Thr-His

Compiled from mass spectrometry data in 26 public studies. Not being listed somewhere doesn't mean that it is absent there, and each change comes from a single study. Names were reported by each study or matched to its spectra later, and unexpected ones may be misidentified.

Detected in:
  feces (Mus musculus) — 3 studies
  feces (Homo sapiens) — 2 studies
  intestinal contents (Larimichthys crocea) — 2 studies
  intestinal contents (Acrossocheilus fasciatus) — 1 study
  liver (Bos grunniens) — 1 study
  intestine (Ctenopharyngodon idella) — 1 study
  cecal contents (Gallus gallus) — 1 study
  blood plasma (Homo sapiens) — 1 study
  HK-2 cells (Homo sapiens) — 1 study
  heart left ventricle (Mus musculus) — 1 study
  hepatocellular carcinoma (Mus musculus) — 1 study
  4T1 tumor (Mus musculus) — 1 study
  colon (Mus musculus) — 1 study
  intestine (Mus musculus) — 1 study
  colon contents (Mus musculus) — 1 study
  bone marrow-derived macrophages (Mus musculus) — 1 study
  longissimus dorsi muscle (Oryctolagus cuniculus) — 1 study
  longissimus dorsi muscle (Ovis aries) — 1 study
  oocytes (Sus scrofa) — 1 study
  jejunum (Sus scrofa) — 1 study

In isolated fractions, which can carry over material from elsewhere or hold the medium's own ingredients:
  cultured cells, culture medium (Enterococcus faecium) — 1 study
  cultured cells, culture medium (Limosilactobacillus fermentum) — 1 study

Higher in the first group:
  DSS-induced colitis vs healthy control — colon tissue of male C57BL/6 mice — 2x (n=6)